Thr-Tyr

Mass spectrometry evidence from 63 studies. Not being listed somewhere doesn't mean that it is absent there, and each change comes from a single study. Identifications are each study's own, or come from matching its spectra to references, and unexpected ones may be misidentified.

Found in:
* feces (Mus musculus) [9 studies]
* feces (Homo sapiens) [5 studies]
* cecal contents (Mus musculus) [3 studies]
* saliva (Homo sapiens) [2 studies]
* cecal contents (Rattus norvegicus) [2 studies]
* feces (Rattus norvegicus) [2 studies]
* intestinal contents (Acrossocheilus fasciatus) [1 study]
* salivary gland (Aedes aegypti) [1 study]
* cultured cells (Alexandrium pacificum) [1 study]
* whole plant (Arabidopsis thaliana) [1 study]
* polyp (Aurelia coerulea) [1 study]
* polyp (Aurelia coerulea with Bacillus paramycoides) [1 study]
* fruiting body (Auricularia heimuer) [1 study]
* leaf (Avena sativa) [1 study]
* liver (Bos grunniens) [1 study]
* rumen fluid (Bos taurus) [1 study]
* antler tip mesenchyme (Cervus nippon) [1 study]
* leaf (Chimonobambusa quadrangularis) [1 study]
* intestine (Ctenopharyngodon idella) [1 study]
* liver (Eleutheronema tetradactylum) [1 study]
* cultured cells (Escherichia coli) [1 study]
* cecal contents (Gallus gallus) [1 study]
* cecum (Gallus gallus) [1 study]
* jejunal contents (Gallus gallus) [1 study]
* HepG2 cells (Homo sapiens) [1 study]
* vagina (Homo sapiens) [1 study]
* HK-2 cells (Homo sapiens) [1 study]
* HEK293 cells (Homo sapiens) [1 study]
* A2780/DDP cells (Homo sapiens) [1 study]
* H9 embryonic stem cells (Homo sapiens) [1 study]
* intestinal contents (Micropterus salmoides) [1 study]
* liver (Mus musculus) [1 study]
* feces (Mus musculus with Saccharomyces boulardii) [1 study]
* intestine (Mus musculus) [1 study]
* gut contents (Mus musculus) [1 study]
* colon contents (Mus musculus) [1 study]
* longissimus dorsi muscle (Ovis aries) [1 study]
* flower (Piper sarmentosum) [1 study]
* shoot (Secale cereale) [1 study]
* intestine (Seriola dumerili) [1 study]
* intestinal contents (Siniperca chuatsi) [1 study]
* cultured cells (Staphylococcus aureus) [1 study]
* anther (Triticum aestivum with Fusarium graminearum) [1 study]
* fermented vegetable (microbial community with Brassica napus with Allium chrysanthum) [1 study]

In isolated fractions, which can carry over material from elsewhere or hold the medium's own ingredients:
* cell suspension culture, soluble fraction (Arabidopsis thaliana) [1 study]
* cultured cells, culture medium (Enterococcus faecium) [1 study]
* cultured cells, culture medium (Lacticaseibacillus rhamnosus) [1 study]
* leaf surface, surface exudates (Lactuca sativa with Escherichia coli) [1 study]
* cultured cells, culture medium (Rhizopus microsporus) [1 study]

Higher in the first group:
* co-culture with Bacillus SG15 vs seawater, 32 days, in polyps of the moon jellyfish Aurelia coerulea: 2.4x (n=6)

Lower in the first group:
* uric acid (6400 µmol/L, 48 h) vs MRS medium alone, in conditioned MRS medium of Lacticaseibacillus rhamnosus M2b cultures: 1.8x (n=6)
* cefaclor exposure vs no antibiotic, in feces of male C57BL/6J mice: 1.7x (n=10)